# 2-Oxoglutaric acid (entries 1 to 296 of 593)

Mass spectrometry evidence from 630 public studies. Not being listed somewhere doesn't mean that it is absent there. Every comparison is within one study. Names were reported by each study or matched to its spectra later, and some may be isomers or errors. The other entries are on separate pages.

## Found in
* blood plasma (Homo sapiens) — 39 studies
* blood serum (Mus musculus) — 37 studies
* feces (Mus musculus) — 35 studies
* blood serum (Homo sapiens) — 30 studies
* feces (Homo sapiens) — 25 studies
* liver (Mus musculus) — 17 studies
* urine (Homo sapiens) — 14 studies
* blood plasma (Mus musculus) — 12 studies
* cecal contents (Mus musculus) — 11 studies
* colon contents (Mus musculus) — 9 studies
* blood serum (Rattus norvegicus) — 8 studies
* blood (Homo sapiens) — 7 studies
* milk (Bos taurus) — 6 studies
* cecal contents (Gallus gallus) — 6 studies
* saliva (Homo sapiens) — 6 studies
* cultured cells (Escherichia coli) — 5 studies
* brain (Mus musculus) — 5 studies
* blood plasma (Bos taurus) — 4 studies
* cultured cells (Chlamydomonas reinhardtii) — 4 studies
* hippocampus (Mus musculus) — 4 studies
* cultured cells (Staphylococcus aureus) — 4 studies
* leaf (Arabidopsis thaliana) — 3 studies
* root (Arabidopsis thaliana) — 3 studies
* head (Drosophila melanogaster) — 3 studies
* root (Glycine max) — 3 studies
* breast milk (Homo sapiens) — 3 studies
* RAW264.7 cells (Mus musculus) — 3 studies
* bone marrow-derived macrophages (Mus musculus) — 3 studies
* colon (Mus musculus) — 3 studies
* heart (Mus musculus) — 3 studies
* gastrocnemius muscle (Mus musculus) — 3 studies
* feces (Rattus norvegicus) — 3 studies
* blood plasma (Rattus norvegicus) — 3 studies
* cultured cells (Salmonella enterica) — 3 studies
* cultured cells (Schizosaccharomyces pombe) — 3 studies
* tuber (Solanum tuberosum) — 3 studies
* blood serum (Sus scrofa) — 3 studies
* hindgut (Apis mellifera) — 2 studies
* leaf (Arabidopsis thaliana with Pseudomonas syringae) — 2 studies
* seed (Arabidopsis thaliana) — 2 studies
* mycelium (Aspergillus fumigatus) — 2 studies
* feces (Bos taurus) — 2 studies
* rumen fluid (Bos taurus) — 2 studies
* cultured cells (Candida glabrata) — 2 studies
* cultured cells (Chlorella sp.) — 2 studies
* HEK293 cells (Homo sapiens) — 2 studies
* MDA-MB-231 cells (Homo sapiens) — 2 studies
* sputum (Homo sapiens) — 2 studies
* red blood cells (Homo sapiens) — 2 studies
* cultured cells (Klebsiella pneumoniae) — 2 studies
* cultured cells (Komagataella phaffii) — 2 studies
* intestinal contents (Larimichthys crocea) — 2 studies
* bone marrow-derived dendritic cells (Mus musculus) — 2 studies
* placenta (Mus musculus) — 2 studies
* liver tumor (Mus musculus) — 2 studies
* urine (Mus musculus) — 2 studies
* cerebral cortex (Mus musculus) — 2 studies
* immortalized bone marrow-derived macrophages (Mus musculus) — 2 studies
* quadriceps muscle (Mus musculus) — 2 studies
* embryonic fibroblasts (Mus musculus) — 2 studies
* leaf (Nicotiana tabacum) — 2 studies
* liver (Oncorhynchus mykiss) — 2 studies
* cultured cells (Prochlorococcus marinus) — 2 studies
* esophagus (Rattus norvegicus) — 2 studies
* liver (Rattus norvegicus) — 2 studies
* urine (Rattus norvegicus) — 2 studies
* cultured cells (Saccharomyces cerevisiae) — 2 studies
* fruit (Solanum lycopersicum) — 2 studies
* cultured cells (Streptococcus pneumoniae) — 2 studies
* blood plasma (Sus scrofa) — 2 studies
* whey (Acetobacter fabarum with Lactococcus lactis with Bos taurus) — 1 study
* whey (Acetobacter ghanensis with Lactococcus lactis with Bos taurus) — 1 study
* cultured cells (Acidithiobacillus ferrooxidans) — 1 study
* cultured cells (Acinetobacter baumannii) — 1 study
* salivary gland (Aedes aegypti) — 1 study
* skin (Ahaetulla prasina) — 1 study
* cultured cells (Alexandrium pacificum) — 1 study
* leaf (Amaranthus caudatus) — 1 study
* seed (Amaranthus caudatus) — 1 study
* leaf (Amaranthus cruentus) — 1 study
* seed (Amaranthus cruentus) — 1 study
* leaf (Amaranthus hypochondriacus) — 1 study
* seed (Amaranthus hypochondriacus) — 1 study
* skin (Anas platyrhynchos) — 1 study
* adult female (Anopheles gambiae) — 1 study
* embryo (Anopheles gambiae) — 1 study
* abdomen (Apis mellifera) — 1 study
* shoot (Arabidopsis thaliana) — 1 study
* seedling (Arabidopsis thaliana) — 1 study
* aerial parts (Arabidopsis thaliana) — 1 study
* root (Arachis hypogaea) — 1 study
* shoot (Arachis hypogaea) — 1 study
* polyp (Aurelia coerulea) — 1 study
* polyp (Aurelia coerulea with Bacillus paramycoides) — 1 study
* fruiting body (Auricularia heimuer) — 1 study
* leaf (Avena sativa) — 1 study
* cultured cells (Bacteria) — 1 study
* hemolymph (Bombus terrestris) — 1 study
* brain (Bombus terrestris) — 1 study
* midgut (Bombyx mori) — 1 study
* whole organism (Bombyx mori) — 1 study
* whole larva (Bombyx mori) — 1 study
* lung (Bos grunniens) — 1 study
* liver (Bos grunniens) — 1 study
* milk (Bos grunniens) — 1 study
* jejunum (Bos grunniens) — 1 study
* jejunum (Bos grunniens with Escherichia coli) — 1 study
* jejunum (Bos grunniens with Escherichia coli with Pediococcus pentosaceus) — 1 study
* liver (Bos taurus) — 1 study
* rectal contents (Bos taurus) — 1 study
* colostrum (Bos taurus) — 1 study
* kefir (Bos taurus) — 1 study
* mammary gland (Bos taurus) — 1 study
* blood serum (Bos taurus) — 1 study
* shoot (Brassica napus) — 1 study
* milk (Bubalus bubalis) — 1 study
* L4/young adult (Caenorhabditis elegans) — 1 study
* young adult (Caenorhabditis elegans) — 1 study
* leaf (Camelina sativa) — 1 study
* tea infusion (Camellia sinensis) — 1 study
* milk (Camelus bactrianus) — 1 study
* cultured cells (Candida albicans) — 1 study
* blood serum (Canis lupus familiaris) — 1 study
* inflorescence (Cannabis sativa) — 1 study
* blood plasma (Capra hircus) — 1 study
* rectal contents (Capra hircus) — 1 study
* rumen fluid (Capra hircus) — 1 study
* blood serum (Capra hircus) — 1 study
* milk (Capra hircus) — 1 study
* ovary (Capra hircus) — 1 study
* shoot apical meristem (Carica papaya) — 1 study
* antler tip mesenchyme (Cervus nippon) — 1 study
* cultured cells (Chaetoceros affinis) — 1 study
* leaf (Chimonobambusa quadrangularis) — 1 study
* cultured cells (Chlorella) — 1 study
* cultured cells (Chromochloris zofingiensis) — 1 study
* fruit pith (Citrus reticulata) — 1 study
* cultured cells (Comamonas testosteroni) — 1 study
* visceral mass (Corbicula fluminea) — 1 study
* sperm (Crassostrea gigas) — 1 study
* oocytes (Crassostrea gigas) — 1 study
* whole plant (Cremastra appendiculata) — 1 study
* leaf (Cucumis sativus) — 1 study
* root (Cucurbita pepo) — 1 study
* intestinal contents (Cyprinus carpio) — 1 study
* larva (Danio rerio) — 1 study
* intestine (Danio rerio) — 1 study
* whole body (Drosophila melanogaster) — 1 study
* hemolymph (Drosophila melanogaster) — 1 study
* muscle (Drosophila melanogaster) — 1 study
* brain (Eleutheronema tetradactylum) — 1 study
* liver (Eleutheronema tetradactylum) — 1 study
* leaf (Epimedium brevicornu) — 1 study
* leaf (Epimedium brevicornu with Aspergillus cristatus) — 1 study
* epidermis (Epinephelus fuscoguttatus x Epinephelus lanceolatus) — 1 study
* milk (Equus asinus) — 1 study
* milk (Equus caballus) — 1 study
* blood plasma (Equus caballus) — 1 study
* floral nectar (Eriobotrya japonica) — 1 study
* cultured cells (Euglena gracilis) — 1 study
* blood serum (Felis catus) — 1 study
* feces (Felis catus) — 1 study
* root (Fragaria x ananassa) — 1 study
* fruit (Fragaria x ananassa) — 1 study
* ileal contents (Gallus gallus) — 1 study
* cecum (Gallus gallus) — 1 study
* jejunal contents (Gallus gallus) — 1 study
* liver (Gallus gallus) — 1 study
* tuber (Gastrodia elata with Heyndrickxia coagulans) — 1 study
* cultured cells (Gephyrocapsa oceanica) — 1 study
* trophozoites (Giardia duodenalis) — 1 study
* trophozoites (Giardia duodenalis with Giardia lamblia virus) — 1 study
* leaf (Ginkgo biloba) — 1 study
* mycelium (Glomerella cingulata) — 1 study
* hypocotyl (Glycine max with Rhizoctonia solani) — 1 study
* tempeh (Glycine max with Rhizopus sp.) — 1 study
* leaf (Glycine max) — 1 study
* seed (Glycine max) — 1 study
* leaf (Glycine soja) — 1 study
* cultured cells (Heterosigma akashiwo) — 1 study
* liver (Homo sapiens) — 1 study
* heart (Homo sapiens) — 1 study
* HCCLM3 cells (Homo sapiens) — 1 study
* HAP1 cells (Homo sapiens) — 1 study
* carotid atherosclerotic plaque (Homo sapiens) — 1 study
* vagina (Homo sapiens) — 1 study
* HCT116 cells (Homo sapiens) — 1 study
* Huh7 cells (Homo sapiens) — 1 study
* H1792 cells (Homo sapiens) — 1 study
* colostrum (Homo sapiens) — 1 study
* U2OS cells (Homo sapiens) — 1 study
* engineered heart tissue (Homo sapiens) — 1 study
* A549 cells (Homo sapiens) — 1 study
* dried blood spot (Homo sapiens) — 1 study
* AGS cells (Homo sapiens) — 1 study
* colon (Homo sapiens) — 1 study
* left atrial appendage (Homo sapiens) — 1 study
* monocytes (Homo sapiens) — 1 study
* CD14+ monocytes (Homo sapiens) — 1 study
* tear fluid (Homo sapiens) — 1 study
* platelets (Homo sapiens) — 1 study
* pluripotent stem cells (Homo sapiens) — 1 study
* definitive endoderm (Homo sapiens) — 1 study
* vitreous humor (Homo sapiens) — 1 study
* SH-SY5Y cells (Homo sapiens) — 1 study
* iPSC-derived neurons (Homo sapiens) — 1 study
* bronchial epithelial lining fluid (Homo sapiens) — 1 study
* nasal lavage fluid (Homo sapiens) — 1 study
* Ramos cells (Homo sapiens) — 1 study
* B cells (Homo sapiens) — 1 study
* B cells (Homo sapiens with Human gammaherpesvirus 4) — 1 study
* PC-3M cells (Homo sapiens) — 1 study
* ciPTEC cells (Homo sapiens) — 1 study
* Calu-3 cells (Homo sapiens) — 1 study
* skin (Homo sapiens) — 1 study
* HEK293T cells (Homo sapiens) — 1 study
* patient-derived xenograft tumor (Homo sapiens with Mus musculus) — 1 study
* breast tumor (Homo sapiens) — 1 study
* meconium (Homo sapiens) — 1 study
* leukocytes (Homo sapiens) — 1 study
* HepaRG cells (Homo sapiens) — 1 study
* embryonic stem cells (Homo sapiens) — 1 study
* THP-1 cells (Homo sapiens) — 1 study
* MIA PaCa-2 cells (Homo sapiens) — 1 study
* oropharynx (Homo sapiens) — 1 study
* SCC13 cells (Homo sapiens) — 1 study
* semen (Homo sapiens) — 1 study
* MCF-7 cells (Homo sapiens) — 1 study
* ciPTEC-14.4 cells (Homo sapiens) — 1 study
* milk (Homo sapiens) — 1 study
* Lu-139 xenograft tumor (Homo sapiens with Mus musculus) — 1 study
* xenograft tumor (Homo sapiens with Mus musculus) — 1 study
* glioblastoma xenograft (Homo sapiens with Mus musculus) — 1 study
* nasal mucus (Homo sapiens) — 1 study
* neuroepithelial stem cells (Homo sapiens) — 1 study
* Jurkat cells (Homo sapiens) — 1 study
* MOLT-16 cells (Homo sapiens) — 1 study
* ascending aorta (Homo sapiens) — 1 study
* colorectum (Homo sapiens) — 1 study
* OVCAR-8 cells (Homo sapiens) — 1 study
* 786-O cells (Homo sapiens) — 1 study
* in vitro-differentiated adipocytes (Homo sapiens) — 1 study
* pancreas (Homo sapiens) — 1 study
* Panc 10.05 cells (Homo sapiens) — 1 study
* HepG2 cells (Homo sapiens) — 1 study
* leaf (Hordeum vulgare) — 1 study
* grain (Hordeum vulgare) — 1 study
* fruit pulp (Hylocereus monacanthus x Hylocereus undatus) — 1 study
* ISE6 cells (Ixodes scapularis) — 1 study
* ISE6 cells (Ixodes scapularis with Anaplasma phagocytophilum) — 1 study
* ISE6 cells (Ixodes scapularis with Borrelia burgdorferi) — 1 study
* ISE6 cells (Ixodes scapularis with Rickettsia buchneri) — 1 study
* flower (Kalanchoe fedtschenkoi) — 1 study
* shoot tip (Kalanchoe fedtschenkoi) — 1 study
* root tip (Kalanchoe fedtschenkoi) — 1 study
* cultured cells (Lactiplantibacillus plantarum) — 1 study
* fermented milk (Lactococcus lactis with Bos taurus) — 1 study
* whey (Lactococcus lactis with Bos taurus) — 1 study
* shoot (Lavandula angustifolia) — 1 study
* bud (Lycium barbarum) — 1 study
* forewing (Lycorma delicatula) — 1 study
* anterior insular cortex (Macaca fascicularis) — 1 study
* parietal cortex (Macaca fascicularis) — 1 study
* primary visual cortex (Macaca fascicularis) — 1 study
* colon (Macaca fascicularis) — 1 study
* hemolymph (Macrobrachium rosenbergii) — 1 study
* flower bud (Malus domestica) — 1 study
* root (Medicago sativa) — 1 study
* seed (Medicago truncatula) — 1 study
* blood serum (Moschus berezovskii) — 1 study
* glioblastoma (Mus musculus) — 1 study
* LSK cells (Mus musculus) — 1 study
* duodenal contents (Mus musculus) — 1 study
* jejunal contents (Mus musculus) — 1 study
* ileal contents (Mus musculus) — 1 study
* brown adipocytes (Mus musculus) — 1 study
* sperm (Mus musculus) — 1 study
* blood (Mus musculus) — 1 study
* dorsal skin (Mus musculus) — 1 study
* feces (Mus musculus with Chlamydia muridarum) — 1 study
* femur (Mus musculus) — 1 study
* heart left ventricle (Mus musculus) — 1 study
* feces (Mus musculus with Rhizopus microsporus) — 1 study
* hepatocellular carcinoma (Mus musculus) — 1 study
* jejunum (Mus musculus) — 1 study
* tumor-associated macrophages (Mus musculus) — 1 study
* MC3T3-E1 cells (Mus musculus) — 1 study
* mammary epithelial organoids (Mus musculus) — 1 study
* intestinal contents (Mus musculus) — 1 study
* lung (Mus musculus) — 1 study
* J2 macrophages (Mus musculus) — 1 study
* J2 macrophages (Mus musculus with Cowpox virus) — 1 study
* lens (Mus musculus) — 1 study
* lens fiber cells (Mus musculus) — 1 study
* epididymal white adipose tissue (Mus musculus) — 1 study
* skeletal muscle (Mus musculus) — 1 study